== Maltol sulfate ==

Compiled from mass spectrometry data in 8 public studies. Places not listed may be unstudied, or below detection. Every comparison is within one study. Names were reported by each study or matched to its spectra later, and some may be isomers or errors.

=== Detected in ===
• blood plasma (Homo sapiens)	3 studies
• urine (Homo sapiens)	2 studies
• blood serum (Homo sapiens)	2 studies
• nasal mucosa (Homo sapiens)	1 study
• blood plasma (Mus musculus)	1 study
• blood serum (Mus musculus)	1 study
• fetal serum (Mus musculus)	1 study

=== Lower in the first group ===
• fasting blood plasma of adults in an inpatient feeding trial; ultra-processed diet vs unprocessed diet (2 weeks each, crossover): 6.2-fold (n=20)